**Metabolites identified in pig caecal contents by reversed-phase LC-MS**

Caecal contents were collected from domestic pigs in two feeding trials, one testing dietary mannan fibre and one testing protein digestibility. The contents were extracted with cold methanol and profiled by untargeted reversed-phase liquid chromatography–mass spectrometry in positive ion mode. Compounds were named by matching spectra against public and in-house libraries. The caecum is a major site of microbial fermentation in the pig.

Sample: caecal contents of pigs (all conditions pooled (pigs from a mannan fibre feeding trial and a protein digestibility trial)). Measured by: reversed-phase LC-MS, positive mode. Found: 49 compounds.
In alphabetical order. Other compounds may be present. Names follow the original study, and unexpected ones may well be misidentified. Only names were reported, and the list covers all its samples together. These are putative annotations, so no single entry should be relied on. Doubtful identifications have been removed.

3-(3,5-Dihydroxyphenyl)propanoic acid
3-Hydroxyanthranilic acid (tentative)
3-Methyloxindole
4-Aminobenzoic acid
5'-Methylthioadenosine
7-Ketodeoxycholic acid
Adenosine
Ala-Leu
alpha-Tocopherol acetate
beta-Sitosterol
Biliverdin
CAR 12:0
CAR 18:1
CAR 3:0
Cinnamic acid
Dehydrophytosphingosine
gamma-Muricholic acid
Glu-Leu
Glutaric acid
Glycocholic acid
Hippuric acid
Indole-3-acetic acid
Indole-3-propionic acid
Indolelactic acid
Isovalerylglycine
Kynurenic acid
Kynurenine
Leu-Gly
Leu-Leu
Linoleoyl ethanolamide
LPC 16:0
LPC 17:0
LPC 18:1
LPE 18:2
MG 18:1
NAE 18:1
Oleanolic acid
PC 16:1_18:2
PC 18:1_20:3
Phenethylamine
Phytosphingosine
Ser-Leu
Serotonin
Sinapine
Tiglylcarnitine
Tryptamine
Tryptophol
Tyr-Pro
Val-Leu

Many of the names are products of gut microbes acting on tryptophan, including indole-3-propionic acid, indolelactic acid, tryptamine, tryptophol and 3-methyloxindole, along with kynurenine-pathway compounds. Bile acids include glycocholic acid, 7-ketodeoxycholic acid and gamma-muricholic acid, the latter also known as hyocholic acid, which is characteristic of pigs. Several compounds most likely come from the feed, such as sinapine from rapeseed, plant sterols and triterpenoids like beta-sitosterol and oleanolic acid, and alpha-tocopherol acetate, a common vitamin E supplement in animal diets.